## Polar metabolites in mature milk of water buffalo (Bubalus bubalis), positive ion mode

Milk from Guangxi water buffalo, collected at least two weeks after calving, was extracted with cold methanol, acetonitrile and water. Extracts were analysed by hydrophilic interaction chromatography with high-resolution mass spectrometry in positive ion mode, suited to amino acids, carnitines, choline metabolites and polar lipids.

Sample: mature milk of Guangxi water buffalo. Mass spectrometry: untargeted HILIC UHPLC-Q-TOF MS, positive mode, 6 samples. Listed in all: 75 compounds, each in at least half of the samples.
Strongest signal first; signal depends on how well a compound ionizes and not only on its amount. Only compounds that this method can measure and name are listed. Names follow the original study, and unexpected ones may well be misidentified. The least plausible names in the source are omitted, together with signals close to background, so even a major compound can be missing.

- Carnitine
- CAR 2:0
- Glycerophosphocholine
- Creatine
- Betaine
- Creatinine
- CAR 3:0
- Isobutyrylcarnitine
- CAR 5:0
- Lactose
- LPC 16:0
- CAR 4:0
- CAR 6:0
- PC 14:0_16:0
- Glutamic acid
- Pantothenic acid
- 3-Hydroxybutyrylcarnitine
- PC 16:0_18:2
- Nicotinamide
- LPC 18:1
- Glutamine
- SM 34:1;O2
- GMP
- PC 18:1_18:1
- LPC 14:0
- Arginine
- Riboflavin
- NMN
- UDP-galactose
- N-Methylhistidine
- PE 16:0_18:2
- CDP-choline
- UMP
- LPC 15:0
- LPC 18:0
- Thiamine
- PC 18:0_18:1
- Glycerophosphoethanolamine
- N6,N6,N6-Trimethyllysine
- DG 16:0_18:1
- Histidine
- 3-Hydroxyisovalerylcarnitine
- DG 18:1_18:2
- Phenylalanine
- Hippuric acid
- Pro-Leu
- DG 18:0_18:2
- LPC 17:0
- Citrulline
- 1-Methyladenosine
- Nicotinic acid
- Urocanic acid
- PS 18:0_18:1
- Tyrosine
- Glycerol 3-phosphate
- Tryptophan
- Methionine
- Cer 18:1;O2/16:0
- CAR 8:0
- CAR 14:0
- CAR 16:0
- Pyridoxal
- myo-Inositol
- SM 18:1;O2/22:0
- Pro-Hyp
- SM 18:1;O2/18:0
- Asparagine
- ADMA
- SM 18:1;O2/24:0
- CAR 12:0
- Glucose 1-phosphate
- SM 18:1;O2/24:1
- Thiamine monophosphate
- Pro-Pro
- SM 18:1;O2/18:1

Carnitine and acetylcarnitine are the strongest signals, with propionylcarnitine and other short-chain acylcarnitines (isobutyryl, C5, C4, C6) also prominent. Glycerophosphocholine, creatine, betaine and creatinine complete the top of the list. Lactose ranks modestly because it ionizes poorly in this mode.